Left-sided colon tumour versus normal colon tissue in women: polar metabolites (HILIC positive mode)

Left-sided colon tumours (splenic flexure, descending colon, sigmoid and rectosigmoid; stage I–III) from women aged 55 or older were compared with normal colon tissue from the resection margin in women. Tissues were snap-frozen at surgery and analysed by hydrophilic interaction chromatography and mass spectrometry in positive ion mode. Asymmetric dimethylarginine (ADMA) arises from the breakdown of proteins with methylated arginines and acts as an endogenous nitric oxide synthase inhibitor.

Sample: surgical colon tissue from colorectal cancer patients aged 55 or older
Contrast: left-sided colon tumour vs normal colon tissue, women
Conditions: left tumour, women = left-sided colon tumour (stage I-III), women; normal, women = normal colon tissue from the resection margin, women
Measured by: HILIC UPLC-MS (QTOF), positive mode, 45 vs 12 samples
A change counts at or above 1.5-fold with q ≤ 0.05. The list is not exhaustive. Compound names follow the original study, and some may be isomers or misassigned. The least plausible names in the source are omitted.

Of 5 compounds compared, 1 was higher and none lower in “left tumour, women” than in “normal, women”.

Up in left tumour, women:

| Metabolite | Fold change | Consistent replicates | q |
| --- | --- | --- | --- |
| ADMA | 3.9x | 40/45 | 0.002 |

ADMA is raised in the tumours, in line with a rise seen in right-sided tumours and in tumours from men. Normal samples come from a smaller set of patients than the tumours and are not strictly paired with them.